N-Acetyl-2-aminooctanoic acid

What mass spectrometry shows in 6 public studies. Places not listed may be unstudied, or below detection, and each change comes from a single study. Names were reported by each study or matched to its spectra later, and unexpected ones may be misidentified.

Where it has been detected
- blood plasma (Homo sapiens): 4 studies
- blood serum (Mus musculus): 1 study
- blood serum (Rattus norvegicus): 1 study

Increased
- human EDTA blood plasma from adults in HLA-identical sibling stem cell transplant pairs | transplant recipients without GVHD (day 90) vs healthy sibling donors | 3× (n=30)
- human EDTA blood plasma from adults in HLA-identical sibling stem cell transplant pairs | transplant recipients at acute GVHD onset vs healthy sibling donors | 4.2× (n=26)